**TG 16:0_28:0**

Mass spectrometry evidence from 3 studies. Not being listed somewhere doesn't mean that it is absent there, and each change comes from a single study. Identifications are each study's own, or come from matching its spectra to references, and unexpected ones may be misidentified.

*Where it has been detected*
- N/TERT-1 cells (Homo sapiens); 1 study
- breast cancer cell lines (Homo sapiens); 1 study
- EO771 cells (Mus musculus); 1 study

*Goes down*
- palmitoleic acid (5 µM, 2 days) vs DMSO — mouse EO771 breast cancer cells — 1.6-fold (n=3)